Title: Metabolites in shoot apical meristems of wild-type male papaya (Carica papaya) line ZH, negative ion mode

Shoot apical meristems from wild-type male (XY) papaya plants of the ZH line were profiled by widely targeted LC-MS/MS with multiple reaction monitoring. Male papaya carries the Y-specific gene CpSVP-Yp, which the study identifies as the gene for the long peduncles of male flowers. These males serve as the control for knockout lines of that gene.

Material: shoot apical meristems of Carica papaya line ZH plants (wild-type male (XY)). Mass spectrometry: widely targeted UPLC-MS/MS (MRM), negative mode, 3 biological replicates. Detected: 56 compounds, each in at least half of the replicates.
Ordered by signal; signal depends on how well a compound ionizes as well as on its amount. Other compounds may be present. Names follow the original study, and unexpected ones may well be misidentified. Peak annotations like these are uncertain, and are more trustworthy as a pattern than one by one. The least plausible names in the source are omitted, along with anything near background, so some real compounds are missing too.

rank	name
1	Rutin
2	alpha-Linolenic acid
3	Succinic acid
4	Inositol
5	2-Oxoglutaric acid
6	Quinic acid
7	Glucose
8	Galactinol
9	Aspartic acid
10	UDP-glucose
11	Glucose 6-phosphate
12	Malic acid
13	Fructose 6-phosphate
14	Sucrose
15	Glutathione disulfide
16	1-O-Sinapoyl-beta-D-glucose
17	Gluconic acid
18	1-O-p-Coumaroyl-beta-D-glucose
19	Azelaic acid
20	Linoleic acid
21	cis-Aconitic acid
22	13-HODE
23	9-HODE
24	Tryptophan
25	1-O-Feruloyl-beta-D-glucose
26	Arachidic acid
27	NADP+
28	2-Isopropylmalic acid
29	4-Hydroxybenzoic acid
30	5-p-Coumaroylquinic acid
31	3-O-p-Coumaroylquinic acid
32	3-Phosphoglyceric acid
33	4-Hydroxybenzaldehyde
34	Shikimic acid
35	ADP
36	Palmitic acid
37	Glyceric acid
38	1-Caffeoyl-beta-D-glucose
39	Glutathione
40	Jasmonic acid
41	gamma-Glu-Cys
42	Trehalose 6-phosphate
43	Xylose
44	FMN
45	UMP
46	UDP
47	ATP
48	9,10,13-TriHOME
49	UDP-glucuronic acid
50	FA 16:1
51	Galacturonic acid
52	Ribose
53	Abscisic acid
54	Palmitoleic acid
55	Phosphoethanolamine
56	12,13-DiHOME

Rutin gives the strongest signal, followed by alpha-linolenic acid and central metabolites such as succinate, 2-oxoglutarate, inositol, glucose and quinic acid. Nucleotide sugars and hexose phosphates are also prominent, including UDP-glucose, glucose 6-phosphate and fructose 6-phosphate. Ranks reflect MRM signal intensity, which also depends on how well each compound ionises.